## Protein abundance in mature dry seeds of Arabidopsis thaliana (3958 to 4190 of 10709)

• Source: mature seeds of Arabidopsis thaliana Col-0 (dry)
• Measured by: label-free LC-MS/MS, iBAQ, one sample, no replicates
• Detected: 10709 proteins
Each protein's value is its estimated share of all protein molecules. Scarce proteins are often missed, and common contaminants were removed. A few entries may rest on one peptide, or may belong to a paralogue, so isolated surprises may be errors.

• FTSH10 (ATP-dependent zinc metalloprotease FTSH 10, mitochondrial) [Q8VZI8] [9 ppm]
• At4g10140 ((thale cress) hypothetical protein) [AT4G10140] [8.9 ppm]
• DMR6 (Protein DOWNY MILDEW RESISTANCE 6) [Q9FLV0] [8.9 ppm]
• RPN8B (26S proteasome non-ATPase regulatory subunit 7 homolog B) [Q9C774] [8.9 ppm]
• At1g18720 (At1g18720/F6A14_17) [AT1G18720] [8.9 ppm]
• TNO1 (Trans-Golgi network-localized SYP41-interacting protein 1) [F4I9A2] [8.9 ppm]
• VPS60-2 (Vacuolar protein sorting-associated protein 60.2) [Q9FMC5] [8.9 ppm]
• RAPTOR1 (Regulatory-associated protein of TOR 1) [Q93YQ1] [8.9 ppm]
• At4g39880 (Large ribosomal subunit protein uL23m) [AT4G39880] [8.9 ppm]
• At2g15270 (PRKR-interacting protein 1) [AT2G15270] [8.9 ppm]
• At3g16230 (AT3G16230 protein) [AT3G16230] [8.9 ppm]
• SSL8 (Protein STRICTOSIDINE SYNTHASE-LIKE 8) [Q9M1J7] [8.9 ppm]
• At3g19000 (2-oxoglutarate (2OG) and Fe(II)-dependent oxygenase superfamily protein) [AT3G19000] [8.9 ppm]
• PPD3 (PsbP domain-containing protein 3, chloroplastic) [Q9S720] [8.9 ppm]
• UXS1 (UDP-glucuronic acid decarboxylase 1) [Q8VZC0] [8.9 ppm]
• At5g41870 (At5g41870) [AT5G41870] [8.9 ppm]
• At1g70820 (phosphoglucomutase (alpha-D-glucose-1,6-bisphosphate-dependent)) [AT1G70820] [8.9 ppm]
• NUDT19 (Nudix hydrolase 19, chloroplastic) [Q94A82] [8.9 ppm]
• At4g29360 (Glucan endo-1,3-beta-glucosidase 12) [Q8VYE5] [8.8 ppm]
• At5g51950 (Uncharacterized protein At5g51950) [AT5G51950] [8.8 ppm]
• At4g11860 (Uncharacterized protein AT4g11860) [AT4G11860] [8.8 ppm]
• LKR/SDH (Alpha-aminoadipic semialdehyde synthase) [Q9SMZ4] [8.8 ppm]
• VPS53 (Vacuolar protein sorting-associated protein 53 A) [Q0WQF4] [8.8 ppm]
• At4g25040 (CASP-like protein 1F1) [Q9M0L3] [8.8 ppm]
• VPS37-2 (Vacuolar protein-sorting-associated protein 37 homolog 2) [Q3EBL9] [8.8 ppm]
• HCF244 (Protein HIGH CHLOROPHYLL FLUORESCENCE PHENOTYPE 244, chloroplastic) [O65502] [8.8 ppm]
• At2g32240 (At2g32240/F22D22.1) [AT2G32240] [8.8 ppm]
• At3g08840 (D-alanine-D-alanine ligase family) [AT3G08840] [8.8 ppm]
• rpl22 (Large ribosomal subunit protein uL22c) [P56795] [8.8 ppm]
• At1g80940 (F23A5.30 protein) [AT1G80940] [8.8 ppm]
• MBS2 (Protein METHYLENE BLUE SENSITIVITY 2) [Q9FFD8] [8.8 ppm]
• TET8 (Tetraspanin-8) [Q8S8Q6] [8.8 ppm]
• PUR3 (Phosphoribosylglycinamide formyltransferase, chloroplastic) [P52422] [8.8 ppm]
• SEC6 (Exocyst complex component SEC6) [Q94AI6] [8.8 ppm]
• SCL30A (Serine/arginine-rich SC35-like splicing factor SCL30A) [Q9LHP2] [8.8 ppm]
• VPS45 (Vacuolar protein sorting-associated protein 45 homolog) [O49048] [8.7 ppm]
• ATJ13 (Chaperone protein dnaJ 13) [Q39079] [8.7 ppm]
• APP2 (Aminopeptidase P2) [Q8RY11] [8.7 ppm]
• At1g77260 (Probable methyltransferase PMT10) [Q94KE1] [8.7 ppm]
• FEY (Dehydrogenase/reductase SDR family member FEY) [F4JJR8] [8.7 ppm]
• At3g01800 (Ribosome-recycling factor, chloroplastic) [AT3G01800] [8.7 ppm]
• APC1 (Calcium-dependent mitochondrial ATP-magnesium/phosphate carrier protein 1) [Q9FLS8] [8.7 ppm]
• At1g71940 (At1g71940/F17M19_9) [AT1G71940] [8.7 ppm]
• At5g06660 (Calcium load-activated calcium channel) [AT5G06660] [8.7 ppm]
• YSL6 (Probable metal-nicotianamine transporter YSL6) [Q6R3K6] [8.7 ppm]
• At3g57990 (Uncharacterized protein) [AT3G57990] [8.7 ppm]
• At1g35420 (Carboxymethylenebutenolidase homolog) [AT1G35420] [8.7 ppm]
• At4g33740 (Myb-like protein X) [AT4G33740] [8.7 ppm]
• RH35 (DEAD-box ATP-dependent RNA helicase 35) [Q9LU46] [8.7 ppm]
• At1g06690 (Uncharacterized oxidoreductase At1g06690, chloroplastic) [Q94A68] [8.7 ppm]
• At5g47540 (Putative MO25-like protein At5g47540) [Q9FGK3] [8.7 ppm]
• PSD3 (Phosphatidylserine decarboxylase proenzyme 3) [A4GNA8] [8.7 ppm]
• At2g34230 (Ubiquitin carboxyl-terminal hydrolase-like protein, putative (DUF627 and DUF629)) [AT2G34230] [8.7 ppm]
• At1g23120 (Polyketide cyclase/dehydrase and lipid transport superfamily protein) [AT1G23120] [8.7 ppm]
• At4g20820 (Berberine bridge enzyme-like 18) [Q9SVG5] [8.7 ppm]
• PRMT14 (Probable histone-arginine methyltransferase 1.4) [A3KPF2] [8.7 ppm]
• At5g45170 (Haloacid dehalogenase-like hydrolase (HAD) superfamily protein) [AT5G45170] [8.7 ppm]
• OTU5 (OVARIAN TUMOR DOMAIN-containing deubiquitinating enzyme 5) [Q9LYC7] [8.7 ppm]
• AAP19-1 (AP-1 complex subunit sigma-1) [Q8LEZ8] [8.6 ppm]
• UBC35 (Ubiquitin-conjugating enzyme E2 35) [Q94A97] [8.6 ppm]
• At2g30720 (Uncharacterized protein At2g30720) [AT2G30720] [8.6 ppm]
• At3g26560 (Probable pre-mRNA-splicing factor ATP-dependent RNA helicase DEAH5) [Q38953] [8.6 ppm]
• WIN2 (Probable protein phosphatase 2C 59) [Q8RXV3] [8.6 ppm]
• CCZ1A (Vacuolar fusion protein CCZ1 homolog A) [F4I2S4] [8.6 ppm]
• RPN1B (26S proteasome non-ATPase regulatory subunit 2 homolog B) [Q6XJG8] [8.6 ppm]
• CKL11 (Casein kinase 1-like protein 11) [Q39050] [8.6 ppm]
• SEH1 (Protein SEH1) [Q93VR9] [8.6 ppm]
• At5g59210 (Myosin heavy chain-like protein) [AT5G59210] [8.6 ppm]
• At2g44210 (At2g44210/F4I1.2) [AT2G44210] [8.6 ppm]
• UBP24 (Ubiquitin carboxyl-terminal hydrolase 24) [Q9FPS3] [8.5 ppm]
• LYM3 (LysM domain-containing GPI-anchored protein 3) [Q6NPN4] [8.5 ppm]
• TPR1 [AT4G30480] [8.5 ppm]
• MEMB11 (Membrin-11) [Q9SJL6] [8.5 ppm]
• SURF1 (Surfeit locus protein 1) [Q9SE51] [8.5 ppm]
• NRPC1 (DNA-directed RNA polymerase III subunit 1) [F4JXF9] [8.5 ppm]
• PAT04 (Probable protein S-acyltransferase 4) [Q9M1K5] [8.5 ppm]
• ATG3 (Autophagy-related protein 3) [Q0WWQ1] [8.5 ppm]
• UMK2 (Probable UMP-CMP kinase 2) [Q6NMK6] [8.5 ppm]
• At1g76760 (Thioredoxin Y1, chloroplastic) [Q6NPF9] [8.5 ppm]
• PPH (Pheophytinase, chloroplastic) [Q9FFZ1] [8.5 ppm]
• CARK1 (Receptor-like cytoplasmic kinase 1) [Q9LUT0] [8.5 ppm]
• At1g21660 (AT1G21660 protein) [AT1G21660] [8.5 ppm]
• At2g22807 (Putative defensin-like protein 190) [Q2V467] [8.5 ppm]
• SRP14 (Signal recognition particle 14 kDa protein) [O04421] [8.5 ppm]
• At1g06720 (P-loop containing nucleoside triphosphate hydrolases superfamily protein) [AT1G06720] [8.5 ppm]
• At5g18420 (CCR4-NOT transcription complex subunit 11) [AT5G18420] [8.5 ppm]
• LIP2 (Octanoyltransferase LIP2, mitochondrial) [Q9SXP7] [8.5 ppm]
• AAAS (Aladin) [Q8GWR1] [8.5 ppm]
• LCB1 (Long chain base biosynthesis protein 1) [Q94IB8] [8.5 ppm]
• TOM2AH2 (Tetraspanin-18) [Q93XY5] [8.5 ppm]
• PATL4 (Patellin-4) [Q94C59] [8.5 ppm]
• ABCG36 (ABC transporter G family member 36) [Q9XIE2] [8.5 ppm]
• CYP71 (Peptidyl-prolyl cis-trans isomerase CYP71) [Q8W4D0] [8.5 ppm]
• At5g67610 (Transmembrane protein (DUF2215)) [AT5G67610] [8.5 ppm]
• TIC100 (Protein TIC 100) [Q8LPR8] [8.4 ppm]
• TOL3 (TOM1-like protein 3) [Q9LPL6] [8.4 ppm]
• LARP6A (La-related protein 6A) [Q94A38] [8.4 ppm]
• AT3G01890 [8.4 ppm]
• At2g35790 ((thale cress) hypothetical protein) [AT2G35790] [8.4 ppm]
• At3g18940 (Uncharacterized protein At3g18940) [AT3G18940] [8.4 ppm]
• OPT3 (Oligopeptide transporter 3) [O23482] [8.4 ppm]
• At1g19940 (Endoglucanase 2) [Q9FXI9] [8.4 ppm]
• ZHD9 (Zinc-finger homeodomain protein 9) [Q9LHF0] [8.4 ppm]
• LSM6B (Sm-like protein LSM36B) [O22823] [8.4 ppm]
• At5g22040 (At5g22040) [AT5G22040] [8.4 ppm]
• HSP23.5 (23.5 kDa heat shock protein, mitochondrial) [Q9FGM9] [8.4 ppm]
• ESV1 (Protein EARLY STARVATION 1, chloroplastic) [F4I9G2] [8.4 ppm]
• RBG6 (Small ribosomal subunit protein mS86) [Q9FZ84] [8.4 ppm]
• MSRB3 (Peptide methionine sulfoxide reductase B3) [Q9M0Z6] [8.4 ppm]
• AT5G44020 [8.4 ppm]
• CURT1B (Protein CURVATURE THYLAKOID 1B, chloroplastic) [Q8LCA1] [8.4 ppm]
• At4g27270 (Probable NAD(P)H dehydrogenase (quinone) FQR1-like 1) [Q6NQE2] [8.3 ppm]
• At4g24930 (Thylakoid lumenal 17.9 kDa protein, chloroplastic) [Q9SW33] [8.3 ppm]
• KU80 (ATP-dependent DNA helicase 2 subunit KU80) [Q9FQ09] [8.3 ppm]
• CYP86A1 (Cytochrome P450 86A1) [P48422] [8.3 ppm]
• At4g39820 (Uncharacterized protein At4g39820) [AT4G39820] [8.3 ppm]
• At1g07790 (Histone H2B.1) [Q9LQQ4] [8.3 ppm]
• DAPB2 (4-hydroxy-tetrahydrodipicolinate reductase 2, chloroplastic) [Q8LB01] [8.3 ppm]
• CIPK26 (CBL-interacting serine/threonine-protein kinase 26) [Q84VQ3] [8.3 ppm]
• At1g68070 (RING-type E3 ubiquitin transferase) [AT1G68070] [8.3 ppm]
• FKBP65 (Peptidyl-prolyl cis-trans isomerase FKBP65) [Q9FJL3] [8.3 ppm]
• At2g42310 (Uncharacterized protein) [AT2G42310] [8.3 ppm]
• LTPG7 (Non-specific lipid transfer protein GPI-anchored 7) [Q6NLF7] [8.3 ppm]
• At4g35850 (Pentatricopeptide repeat-containing protein At4g35850, mitochondrial) [Q8VYR5] [8.3 ppm]
• ABCI7 (Protein ABCI7, chloroplastic) [Q9LQK7] [8.3 ppm]
• TIM17-2 (Mitochondrial import inner membrane translocase subunit TIM17-2) [Q9SP35] [8.3 ppm]
• CLPF (Clp protease adapter protein ClpF, chloroplastic) [Q67Y99] [8.3 ppm]
• At4g37090 (Uncharacterized protein) [AT4G37090] [8.3 ppm]
• PBL11 (Probable serine/threonine-protein kinase PBL11) [P43293] [8.3 ppm]
• At2g36360 (AT2G36360 protein) [AT2G36360] [8.3 ppm]
• PME64 (Probable pectinesterase/pectinesterase inhibitor 64) [Q8L7Q7] [8.2 ppm]
• AT4G14000 [8.2 ppm]
• TYRAAT2 (Arogenate dehydrogenase 2, chloroplastic) [Q9LMR3] [8.2 ppm]
• PP2C6 (Probable protein phosphatase 2C 48) [Q94CL8] [8.2 ppm]
• NMT2 (Phosphoethanolamine N-methyltransferase 2) [Q944H0] [8.2 ppm]
• At1g64880 (S5 DRBM domain-containing protein) [AT1G64880] [8.2 ppm]
• AT5G58210 [8.2 ppm]
• AT3G61820 [8.2 ppm]
• SGPP (Haloacid dehalogenase-like hydrolase domain-containing protein Sgpp) [Q9ZVJ5] [8.2 ppm]
• AT5G35430 [8.2 ppm]
• ADF5 (Actin-depolymerizing factor 5) [Q9ZNT3] [8.2 ppm]
• PAE5 (Pectin acetylesterase 5) [Q9SR22] [8.2 ppm]
• At4g23885 (Uncharacterized protein) [AT4G23885] [8.2 ppm]
• FTSH3 (ATP-dependent zinc metalloprotease FTSH 3, mitochondrial) [Q84WU8] [8.2 ppm]
• PSI1 (Protein PSK SIMULATOR 1) [Q9XID5] [8.2 ppm]
• EIF(ISO)4G2 (Eukaryotic translation initiation factor isoform 4G-2) [O82233] [8.2 ppm]
• BCHA2 (BEACH domain-containing protein A2) [F4JHT3] [8.2 ppm]
• PH1 (Pleckstrin homology domain-containing protein 1) [Q9ST43] [8.2 ppm]
• HTD1 (Protein HEAT STRESS TOLERANT DWD 1) [Q9ZUN8] [8.2 ppm]
• ERABP1 (Auxin-binding protein 1) [P33487] [8.2 ppm]
• At1g78860 (EP1-like glycoprotein 4) [Q9ZVA5] [8.2 ppm]
• At1g21400 (2-oxoisovalerate dehydrogenase subunit alpha 1, mitochondrial) [Q9LPL5] [8.2 ppm]
• RH52 (DEAD-box ATP-dependent RNA helicase 52) [Q9M2F9] [8.1 ppm]
• CPK5 (Calcium-dependent protein kinase 5) [Q38871] [8.1 ppm]
• DGP3 (DAR GTPase 3, chloroplastic) [Q8H1F6] [8.1 ppm]
• At3g29170 ((thale cress) hypothetical protein) [AT3G29170] [8.1 ppm]
• VPS35B (Vacuolar protein sorting-associated protein 35B) [F4I0P8] [8.1 ppm]
• RTNLB5 (Reticulon-like protein B5) [O82352] [8.1 ppm]
• NUP205 (Nuclear pore complex protein NUP205) [F4KBW6] [8.1 ppm]
• At4g36960 (RRM domain-containing protein) [AT4G36960] [8.1 ppm]
• At4g09340 (Uncharacterized protein AT4g09340) [AT4G09340] [8.1 ppm]
• At2g03640 (At2g03640) [AT2G03640] [8.1 ppm]
• At5g11700 (Uncharacterized protein At5g11700) [AT5G11700] [8.1 ppm]
• SKIP22 (F-box protein SKIP22) [Q9ZUB8] [8.1 ppm]
• NF-YC11 [AT3G12480] [8.1 ppm]
• At3g07180 (GPI transamidase component PIG-S-like protein) [AT3G07180] [8.1 ppm]
• At1g07830 (Large ribosomal subunit protein uL29m) [AT1G07830] [8.1 ppm]
• EMB1796 (Pentatricopeptide repeat-containing protein At3g49240, mitochondrial) [Q9M3A8] [8.1 ppm]
• At1g48930 (Endoglucanase 5) [Q9M995] [8.1 ppm]
• GCS1 (Mannosyl-oligosaccharide glucosidase GCS1) [F4HTM3] [8.1 ppm]
• TUBA1 (Tubulin alpha-1 chain) [P11139] [8.1 ppm]
• VPS33 (Vacuolar protein-sorting-associated protein 33 homolog) [Q94KJ7] [8.1 ppm]
• PCMP-E54 (Pentatricopeptide repeat-containing protein At1g26900, mitochondrial) [Q9ZVG8] [8.1 ppm]
• CPLS1 (ATP-dependent Clp protease adapter protein CLPS1, chloroplastic) [Q9SX29] [8.1 ppm]
• SEC23B (Protein transport protein SEC23 B) [Q8H0S3] [8.1 ppm]
• UGT91C1 (UDP-glycosyltransferase 91C1) [Q9LTA3] [8 ppm]
• At2g43720 (FAM136A-like protein (DUF842)) [AT2G43720] [8 ppm]
• SRX (Sulfiredoxin, chloroplastic/mitochondrial) [Q8GY89] [8 ppm]
• HSCB (Iron-sulfur cluster co-chaperone protein HscB homolog) [Q8L7K4] [8 ppm]
• MNS2 (Mannosyl-oligosaccharide 1,2-alpha-mannosidase MNS2) [Q8H116] [8 ppm]
• DTX40 (Protein DETOXIFICATION 40) [Q9LVD9] [8 ppm]
• At2g21960 (Expressed protein) [AT2G21960] [8 ppm]
• At4g25680 (PPPDE domain-containing protein) [AT4G25680] [8 ppm]
• BGLU46 (Beta-glucosidase 46) [O80690] [8 ppm]
• PER24 (Peroxidase 24) [Q9ZV04] [8 ppm]
• HY5 (Transcription factor HY5) [O24646] [8 ppm]
• At3g51130 (PHAF1 protein At3g51130) [Q9SD33] [8 ppm]
• At4g31530 (NAD(P)-binding domain-containing protein) [AT4G31530] [8 ppm]
• PRP40A (Pre-mRNA-processing protein 40A) [B6EUA9] [8 ppm]
• FLN2 (Fructokinase-like 2, chloroplastic) [F4I0K2] [8 ppm]
• GSTU24 (Glutathione S-transferase U24) [Q9SHH6] [8 ppm]
• At3g22220 (HAT transposon superfamily) [AT3G22220] [8 ppm]
• At1g60070 (AP-1 complex subunit gamma-2) [Q9ZUI6] [7.9 ppm]
• TGA1 (Transcription factor TGA1) [Q39237] [7.9 ppm]
• At5g10810 (Enhancer of rudimentary homolog) [Q96319] [7.9 ppm]
• At1g06070 (BZIP domain-containing protein) [AT1G06070] [7.9 ppm]
• TKPR2 (Tetraketide alpha-pyrone reductase 2) [Q9CA28] [7.9 ppm]
• At4g39150 (AT4g39150/T22F8_50) [AT4G39150] [7.9 ppm]
• At5g63905 (At5g63905) [AT5G63905] [7.9 ppm]
• At1g02020 (Nitroreductase family protein) [AT1G02020] [7.9 ppm]
• At5g63180 (Probable pectate lyase 22) [Q93Z25] [7.9 ppm]
• At5g14170 (SWI/SNF complex component SNF12 homolog) [Q9FMT4] [7.9 ppm]
• LPEAT1 (Lysophospholipid acyltransferase LPEAT1) [Q8L7R3] [7.9 ppm]
• NTR1 (Thioredoxin reductase 1, mitochondrial) [Q39243] [7.9 ppm]
• PEX11D (Peroxisomal membrane protein 11D) [O80845] [7.9 ppm]
• NUP1 (Nuclear pore complex protein NUP1) [Q9CAF4] [7.9 ppm]
• ABCD1 (ABC transporter D family member 1) [Q94FB9] [7.9 ppm]
• RH24 (DEAD-box ATP-dependent RNA helicase 24) [O22907] [7.9 ppm]
• MO2 (Monooxygenase 2) [O81816] [7.9 ppm]
• At1g55890 (Small ribosomal subunit protein mS78 (rPPR3a)) [Q9LG23] [7.9 ppm]
• KEA2 (K(+) efflux antiporter 2, chloroplastic) [O65272] [7.9 ppm]
• EHD1 (EH domain-containing protein 1) [Q94CF0] [7.9 ppm]
• PANK2 (Pantothenate kinase 2) [Q8L5Y9] [7.9 ppm]
• DIT1 (Dicarboxylate transporter 1, chloroplastic) [Q9LXV3] [7.8 ppm]
• AT5G48240 [7.8 ppm]
• CML35 (Probable calcium-binding protein CML35) [P30188] [7.8 ppm]
• DEGP2 (Protease Do-like 2, chloroplastic) [O82261] [7.8 ppm]
• VDE1 (Violaxanthin de-epoxidase, chloroplastic) [Q39249] [7.8 ppm]
• PUB62 (U-box domain-containing protein 62) [Q6DBN5] [7.8 ppm]
• GAT1 (Thioredoxin M3, chloroplastic) [Q9SEU7] [7.8 ppm]
• At1g26460 (Pentatricopeptide repeat-containing protein At1g26460, mitochondrial) [Q9FZD1] [7.8 ppm]
• LPCAT1 (Lysophospholipid acyltransferase 1) [F4IDU4] [7.8 ppm]
• At1g28150 (UPF0426 protein At1g28150, chloroplastic) [Q9FZ89] [7.8 ppm]
• At2g46900 (AT2G46900 protein) [AT2G46900] [7.8 ppm]
• At1g27430 (GYF domain-containing protein) [AT1G27430] [7.8 ppm]
• CUL3A (Cullin-3A) [Q9ZVH4] [7.8 ppm]
• APK3 (Adenylyl-sulfate kinase 3) [Q9SRW7] [7.8 ppm]
• At5g14120 ((thale cress) hypothetical protein) [AT5G14120] [7.8 ppm]
• ESD4 (Ubiquitin-like-specific protease ESD4) [Q94F30] [7.8 ppm]
• RLPH2 (Tyrosine-protein phosphatase RLPH2) [Q9SR62] [7.8 ppm]
• DAD1 (Dolichyl-diphosphooligosaccharide--protein glycosyltransferase subunit DAD1) [Q39080] [7.8 ppm]
• At1g07700 (Thioredoxin-like 4, chloroplastic) [Q9C5C5] [7.8 ppm]
• At1g06060 (LisH and RanBPM domains containing protein) [AT1G06060] [7.7 ppm]